Lipids detected in human HCT116 colorectal cancer cells by negative-mode reverse-phase LC-MS

HCT116 colorectal cancer cells were profiled by untargeted reverse-phase lipidomics in negative ion mode, which favours anionic and ethanolamine phospholipids such as PE, PI, PG and PS. The cells came from control cultures, cultures with knockdown of the deubiquitinase USP35, and USP35-knockdown cultures re-expressing fatty acid synthase (FASN), which USP35 stabilises. The study links loss of USP35 to more polyunsaturated membrane phospholipids and greater sensitivity to ferroptosis, an iron-dependent cell death driven by lipid peroxidation.

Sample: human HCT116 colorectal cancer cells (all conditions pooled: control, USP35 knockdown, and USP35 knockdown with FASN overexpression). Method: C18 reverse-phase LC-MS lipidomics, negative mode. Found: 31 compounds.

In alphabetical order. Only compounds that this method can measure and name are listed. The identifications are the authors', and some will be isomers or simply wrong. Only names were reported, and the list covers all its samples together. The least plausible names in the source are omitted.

* LPE 16:1
* LPE 18:1
* LPE 20:4
* LPI 16:0
* LPI 18:0
* LPI 18:1
* PE 16:0_16:1
* PE 16:0_18:2
* PE 16:0_20:4
* PE 16:0_22:6
* PE 16:1_18:1
* PE 18:0_18:1
* PE 18:0_18:2
* PE 18:0_20:3
* PE 18:0_20:4
* PE 18:0_22:4
* PE 18:1_18:2
* PE 18:1_20:4
* PE 18:1_22:6
* PE O-16:1/18:1
* PE P-16:0/20:4
* PE P-18:0/18:1
* PG 16:0_18:1
* PG 16:1_18:1
* PG 18:0_18:1
* PG 18:1_18:2
* PI 16:0_18:1
* PI 16:0_18:2
* PI 18:0_20:3
* PI 18:0_20:4
* PS 18:0_20:4

Many of the phosphatidylethanolamines and phosphatidylinositols carry polyunsaturated chains such as arachidonate (20:4), docosahexaenoate (22:6) and adrenate (22:4), which are the acyl chains most prone to peroxidation in ferroptosis. Ether-linked and plasmalogen PE species are also listed. The list pools cells from all three conditions, so it does not say which condition each lipid came from.